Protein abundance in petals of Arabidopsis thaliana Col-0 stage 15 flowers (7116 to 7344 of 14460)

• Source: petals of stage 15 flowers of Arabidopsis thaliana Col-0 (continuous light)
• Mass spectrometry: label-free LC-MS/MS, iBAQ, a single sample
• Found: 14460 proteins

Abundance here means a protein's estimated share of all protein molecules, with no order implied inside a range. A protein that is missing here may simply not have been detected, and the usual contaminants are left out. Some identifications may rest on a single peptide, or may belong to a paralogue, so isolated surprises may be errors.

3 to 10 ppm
ABC transporter E family member 1 (ABCE1); ABC transporter G family member 31 (ABCG31); Probable aminotransferase ACS10 (ACS10); Probable aminotransferase ACS12 (ACS12); Probable ADP-ribosylation factor GTPase-activating protein AGD15 (AGD15); AT-hook motif nuclear-localized protein 1 (AHL1); Transcription factor ALC (ALC); Probable 2-oxoglutarate-dependent dioxygenase AOP1 (AOP1); ATP-sulfurylase 3, chloroplastic (APS3); Dynamin-like protein ARC5 (ARC5); Actin-related protein 2/3 complex subunit 1A (ARPC1A); Uncharacterized protein (At1g03210); Dymeclin (At1g04200).
Ypt/Rab-GAP domain of gyp1p superfamily protein (At1g04830); Probable sugar phosphate/phosphate translocator At1g06470 (At1g06470); F-box/LRR-repeat protein At1g06630 (At1g06630); F10K1.7 protein (At1g07220); Protein HGH1 homolog (At1g14300); Small ribosomal subunit protein uS15c (At1g15810); HD/PDEase domain-containing protein (At1g17330); At1g17490/F1L3_4 (At1g17490); Polynucleotide adenylyltransferase family protein (At1g22660); Polyketide cyclase/dehydrase and lipid transport superfamily protein (At1g23120); Uncharacterized protein (At1g33050); (thale cress) hypothetical protein (At1g36980); T12C22.21 protein (At1g44920).
(thale cress) hypothetical protein (At1g51580); Phosphoglycerate mutase-like protein 2 (At1g58280); Late embryogenesis abundant (LEA) hydroxyproline-rich glycoprotein family (At1g61760); Ubiquitin-like superfamily protein (At1g68185); AT1G73930 protein (At1g73930); UDP-Glycosyltransferase superfamily protein (At1g75420); DNAJ heat shock N-terminal domain-containing protein (At1g77020); Expressed protein (At2g01080); Uncharacterized protein At2g16630 (At2g16630); UPF0548 protein At2g17695 (At2g17695); Uncharacterized protein At2g23890 (At2g23890); Uncharacterized protein (At2g24395); Probable protein phosphatase 2C 22 (At2g25620).
Uncharacterized protein At2g42320 (At2g42320); Putative metallophosphoesterase At3g03305 (At3g03305); AT3G05990; Alba DNA/RNA-binding protein (At3g07030); (thale cress) hypothetical protein (At3g12210); F-box associated beta-propeller type 3 domain-containing protein (At3g20620); Ribosome production factor 2 homolog (At3g23620); (thale cress) hypothetical protein (At3g23760); Uncharacterized protein At3g24490 (At3g24490); Pentatricopeptide repeat-containing protein At3g25210, mitochondrial (At3g25210); CAAX amino terminal protease family protein (At3g26085); GPI inositol-deacylase (At3g27325); WAT1-related protein At3g28050 (At3g28050).
AT3G44850; Zinc finger CCCH domain-containing protein 44 (At3g51120); GDSL esterase/lipase At3g53100 (At3g53100); DNL-type domain-containing protein (At3g54826); At3g55600 (At3g55600); GATA-type transcription activator N-terminal domain-containing protein (At3g56290); AT3G57000; MEE50 (At4g00231); Coenzyme Q-binding protein COQ10 START domain-containing protein (At4g01883); Uncharacterized protein At4g06744 (At4g06744); Glycine-rich protein (At4g08230); Glutaredoxin-like protein (At4g08280); At4g10100 (At4g10110).
Uncharacterized protein AT4g13270 (At4g13270); Bet1-like protein At4g14600 (At4g14600); CASP-like protein 2B1 (At4g16442); Transducin/WD40 repeat-like superfamily protein (At4g18905); WAT1-related protein At4g19185 (At4g19185); Uncharacterized protein At4g26450 (At4g26450); LOW PSII ACCUMULATION-like protein (At4g28740); P-loop containing nucleoside triphosphate hydrolases superfamily protein (At4g30100); AT4G30720; Uncharacterized protein AT4g32920 (At4g32920); Probable ribosome-binding factor A, chloroplastic (At4g34730); AT4G35750 protein (At4g35750); Tetratricopeptide repeat (TPR)-like superfamily protein (At5g02130).
GDSL esterase/lipase At5g03610 (At5g03610); Amidase family protein (At5g07360); Uncharacterized protein At5g11700 (At5g11700); AT5G16520; Protein kinase domain-containing protein (At5g16810); Exostosin family protein (At5g16890); AT5G17910; Probable receptor-like protein kinase At5g20050 (At5g20050); Chaperone DnaJ-domain superfamily protein (At5g22080); Ubiquitin-like superfamily protein (At5g25270); At5g26330 (At5g26330); RRM domain-containing protein (At5g32450); AB hydrolase-1 domain-containing protein (At5g38520).
AT5G41020; Putative ion channel POLLUX-like 2 (At5g43745); Uncharacterized protein At5g46420 (At5g46420); Protein phosphatase 1 regulatory inhibitor subunit PPP1R8 homolog (At5g47790); At5g49710 (At5g49710); RAB6-interacting golgin (At5g51840); Transmembrane protein 245 (At5g55960); Protein kinase domain-containing protein (At5g57610); Elongin-C (At5g59140); Probable cytochrome c oxidase subunit 5C-3 (At5g61310); Programmed cell death protein 2 C-terminal domain-containing protein (At5g64830); (thale cress) hypothetical protein (At5g64850); Homeobox-leucine zipper protein ATHB-7 (ATHB-7).
Defensin-like protein 193 (ATTI2); AUGMIN subunit 3 (AUG3); Serine/threonine protein phosphatase 2A 59 kDa regulatory subunit B' zeta isoform (B'ZETA); BES1/BZR1 homolog protein 4 (BEH4); Bifunctional dethiobiotin synthetase/7,8-diamino-pelargonic acid aminotransferase, mitochondrial (BIO3-BIO1); BEL1-like homeodomain protein 10 (BLH10); BRAP2 RING ZnF UBP domain-containing protein 1 (BRIZ1); Probable beta-D-xylosidase 2 (BXL2); bZIP transcription factor 30 (BZIP30); Calmodulin-lysine N-methyltransferase (CaMKMT); DUF21 domain-containing protein At1g47330 (CBSDUF7); Vacuolar fusion protein CCZ1 homolog A (CCZ1A); Polyadenylate-binding protein-interacting protein 5 (CID5).
Calcium-binding protein CML24 (CML24); Copper transporter 1 (COPT1); Copper transporter 5 (COPT5); Heme A synthase COX15 (COX15); Calcium-dependent protein kinase 34 (CPK34); Cytoplasmic tRNA 2-thiolation protein 2 (CTU2); Cytochrome P450 734A1 (CYP734A1); DJ-1 protein homolog E (DJ1E); ABSCISIC ACID-INSENSITIVE 5-like protein 2 (DPBF3); Protein DETOXIFICATION 33 (DTX33); Protein ENDOPLASMIC RETICULUM-ARRESTED PEN3 (EAP3); YTH domain-containing protein ECT4 (ECT4); Protein EIN6 ENHANCER (EEN).
Probable zinc metalloprotease EGY1, chloroplastic (EGY1); Protein EARLY FLOWERING 5 (ELF5); Elongator complex protein 2 (ELP2); EMBRYO SURROUNDING FACTOR 1-like protein 8 (ESFL8); Dihydroceramide fatty acyl 2-hydroxylase FAH1 (FAH1); F-box/LRR-repeat protein 4 (FBL4); Bifunctional fucokinase/GDP-fucose pyrophosphorylase (FKGP); Filament-like plant protein 6 (FPP6); Guanine nucleotide-binding protein subunit gamma 1 (GG1); Putative UDP-glucuronate:xylan alpha-glucuronosyltransferase 3 (GUX3); Receptor-like protein kinase HSL1 (HSL1); 21.7 kDa class VI heat shock protein (HSP21.7); DExH-box ATP-dependent RNA helicase DExH15 chloroplastic (ISE2).
ATP-dependent DNA helicase 2 subunit KU80 (KU80); La-related protein 1A (LARP1A); Lecithin-cholesterol acyltransferase-like 1 (LCAT1); Lipoyl synthase, mitochondrial (LIP1); Probable helicase MAGATAMA 3 (MAA3); Mannan endo-1,4-beta-mannosidase 7 (MAN7); Protein MULTIPLE CHLOROPLAST DIVISION SITE 1 (MCD1); DNA replication licensing factor MCM2 (MCM2); DNA replication licensing factor MCM3 (MCM3); Mediator of RNA polymerase II transcription subunit 22b (MED22B); Mediator of RNA polymerase II transcription subunit 30 (MED30); Adrenodoxin-like protein 1, mitochondrial (MFDX1); Monogalactosyldiacylglycerol synthase 1, chloroplastic (MGD1).
Inositol oxygenase 5 (MIOX5); Protein MICRORCHIDIA 1 (MORC1); Magnesium transporter MRS2-3 (MRS2-3); Xyloglucan galactosyltransferase MUR3 (MUR3); Myosin-binding protein 1 (MYOB1); Purine-uracil permease NCS1 (NCS1); External alternative NAD(P)H-ubiquinone oxidoreductase B3, mitochondrial (NDB3); Protein NETWORKED 1C (NET1C); Protein NUCLEAR FUSION DEFECTIVE 2 (NFD2); NDR1/HIN1-like protein 2 (NHL2); Protein NRT1/ PTR FAMILY 4.7 (NPF4.7); Protein NRT1/ PTR FAMILY 5.12 (NPF5.12); DNA-directed RNA polymerase II subunit 4 (NRPB4).
O-fucosyltransferase 29 (OFUT29); Pectin acetylesterase 6 (PAE6); Phenylalanine ammonia-lyase 2 (PAL2); Protein PAM68, chloroplastic (PAM68); Plasmodesmata-located protein 5 (PDLP5); Peroxidase 7 (PER7); Peroxisome biogenesis protein 19-1 (PEX19-1); Pollen-specific leucine-rich repeat extensin-like protein 3 (PEX3); Probable 6-phosphogluconolactonase 2 (PGL2); Phytochrome C (PHYC); Protein PHYTOCHROME KINASE SUBSTRATE 2 (PKS2); Phosphatidyl-N-methylethanolamine N-methyltransferase (PLMT); Probable pectinesterase 53 (PME53).
Probable pectinesterase 68 (PME68); F-box protein PP2-B11 (PP2B11); Pollen receptor-like kinase 3 (PRK3); Pre-mRNA-processing protein 40C (PRP40C); Ribose-phosphate pyrophosphokinase 2, chloroplastic (PRS2); E3 ubiquitin-protein ligase PRT6 (PRT6); U-box domain-containing protein 44 (PUB44); Ras-related protein RABC2b (RABC2B); Rho GTPase-activating protein REN1 (REN1); Homeobox-DDT domain protein RLT2 (RLT2); Large ribosomal subunit protein eL33x (RPL35AD); Protein RESTRICTED TEV MOVEMENT 1 (RTM1); RCC1 domain-containing protein RUG3, mitochondrial (RUG3).
Protein root UVB sensitive 6 (RUS6); Phosphoinositide phosphatase SAC5 (SAC5); Preprotein translocase subunit SECE1 (SECE1); Developmental protein SEPALLATA 3 (SEP3); Mitochondrial succinate-fumarate transporter 1 (SFC1); Protein SAWADEE HOMEODOMAIN HOMOLOG 2 (SHH2); Probable inactive shikimate kinase like 1, chloroplastic (SKL1); Paired amphipathic helix protein Sin3-like 5 (SNL5); Cytosolic sulfotransferase 12 (SOT12); S-protein homolog 23 (SPH23); Probable sulfate transporter 3.3 (SULTR3;3); tRNA(adenine(34)) deaminase, chloroplastic (TADA); Tryptophan aminotransferase-related protein 4 (TAR4).
Protein trichome birefringence-like 25 (TBL25); Transcription factor TCP22 (TCP22); Transcription factor TCP4 (TCP4); Bifunctional TENA-E protein (TENA_E); Protein TONNEAU 1b (TON1B); Serine/threonine-protein phosphatase PP1 isozyme 9 (TOPP9); Alpha,alpha-trehalose-phosphate synthase [UDP-forming] 5 (TPS5); Protein TRAUCO (TRO); Probable ubiquitin-conjugating enzyme E2 23 (UBC23); E3 ubiquitin-protein ligase UPL4 (UPL4); UDP-xylose transporter 3 (UXT3); V-type proton ATPase subunit B3 (VHA-B3); Vacuolar protein sorting-associated protein 2 homolog 1 (VPS2.1).
Vacuolar-sorting receptor 2 (VSR2); Vacuolar-sorting receptor 3 (VSR3); Probable serine/threonine-protein kinase WNK6 (WNK6); Arabinosyltransferase XEG113 (XEG113); Xyloglucan endotransglucosylase/hydrolase protein 22 (XTH22); Xyloglucan endotransglucosylase/hydrolase protein 3 (XTH3); Endo-1,4-beta-xylanase 5 (XYN5); Zinc finger CCCH domain-containing protein 48 (ZFWD1).